Lipids in blood plasma of healthy adults (positive-ion lipidomics)

Fasting morning plasma from healthy adults was extracted with methanol/water and methyl tert-butyl ether. The lipid extract was profiled by untargeted liquid chromatography–mass spectrometry in positive ion mode. These adults were the control group in a study of rheumatoid arthritis treatment response.

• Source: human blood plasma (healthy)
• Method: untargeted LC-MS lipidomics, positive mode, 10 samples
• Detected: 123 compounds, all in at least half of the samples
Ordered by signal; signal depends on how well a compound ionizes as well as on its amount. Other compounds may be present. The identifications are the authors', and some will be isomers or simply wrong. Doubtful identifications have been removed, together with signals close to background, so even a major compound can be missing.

• PC 16:0_18:1
• TG 16:0_18:1_18:2
• PC 18:0_20:4
• PC 16:0_22:6
• TG 18:1_18:1_18:2
• SM 18:1;O2/16:0
• TG 18:0_18:1_18:2
• SM 18:2;O2/24:0
• PC 18:0_18:1
• TG 16:0_16:0_18:1
• SM 18:1;O2/22:0
• SM 18:1;O2/24:0
• SM 18:1;O2/18:0
• SM 18:1;O2/20:0
• TG 17:0_18:1_18:2
• LPC 18:2
• PC 18:0_20:2
• LPC 18:1
• PC O-16:0/18:1
• TG 14:0_16:0_18:1
• TG 15:0_18:1_18:2
• PI 18:0_20:4
• PC P-16:0/22:6
• SM 18:0;O2/16:0
• PC O-18:0/18:2
• TG 16:0_16:0_18:0
• Coenzyme Q10
• PC 14:0_18:2
• PC O-18:0/22:6
• SM 18:1;O2/14:0
• PC O-18:0/22:4
• PE P-18:0_20:4
• PC O-16:0/16:0
• TG 14:0_16:0_18:0
• LPC 20:4
• PC O-16:0/16:1
• TG 16:0_17:0_18:1
• TG 18:0_18:1_20:1
• SM 33:1;O2
• SM 18:1;O2/17:0
• SM 18:2;O2/22:1
• PC 14:0_16:0
• PE 18:0_18:2
• TG 16:0_20:4_22:6
• Cer 18:1;O2/22:0
• Cer 18:1;O2/23:0
• PC P-16:0/20:5
• LacCer 18:1;O2/16:0
• SM 18:1;O2/25:0
• PE 16:0_20:4
• LPC 22:6
• PE P-18:0_18:2
• PI 18:0_18:2
• SM 18:0;O2/18:0
• CE 22:5
• CE 16:0
• LPC 16:1
• PC O-16:0_18:0
• PE 16:0_18:2
• TG 17:0_18:0_18:1
• CE 20:5
• PI 18:0_22:6
• TG 14:0_16:0_16:0
• SM 18:2;O2/18:1
• PC P-16:0_16:1
• LPC O-16:1
• SM 18:2;O2/24:1
• LPC O-16:0
• LacCer 18:1;O2/24:1
• PI 16:0_20:4
• PE 18:1_18:2
• PC 15:0_16:0
• PC 15:0_18:0
• PI 16:0_18:2
• PE P-18:0/20:3
• PI 18:0_20:3
• PE P-18:0/18:1
• Gb3 18:1;O2/16:0
• LPC 22:5
• Cer 18:1;O2/20:0
• GM3 18:1;O2/16:0
• LPC 15:0
• TG 12:0_14:0_18:2
• TG 14:0_14:0_16:0
• CAR 16:0
• LPE 22:6
• LPC 20:5
• Cer 18:0;O2/22:0
• LPE 20:4
• LPC P-18:1
• PE 18:0_20:3
• PC 14:0_16:1
• LPC 18:3
• LPC 20:0
• CAR 10:0
• Gb3 18:1;O2/24:1
• LacCer 18:1;O2/24:0
• LPC 22:4
• CAR 18:0
• LPE 16:0
• LacCer 18:1;O2/22:0
• LPE 18:1
• CAR 10:1
• PC O-16:0_20:0
• Gb3 18:1;O2/24:0
• CE 18:3
• CE 22:6
• PI 18:0_18:1 — detected in 9 of 10
• TG 12:0_14:0_16:0
• Cer 18:0;O2/24:0
• CAR 12:0
• TG 14:0_15:0_16:0
• LPE O-18:1
• PI 16:0_18:1 — detected in 8 of 10
• CAR 2:0
• CAR 8:0
• Cer 18:0;O2/16:0
• CAR 14:0
• LPI 20:4
• Cer 18:2;O2/24:0
• 2-Methylbutyrylcarnitine
• Glycolithocholic acid
• LPE 16:1

Palmitoyl-oleoyl and stearoyl-arachidonoyl phosphatidylcholines, triglycerides rich in oleate and linoleate, and sphingomyelins dominate, as expected for lipoprotein lipids. Acylcarnitines and cholesteryl esters are also detected; cholesteryl esters ionize weakly under these conditions.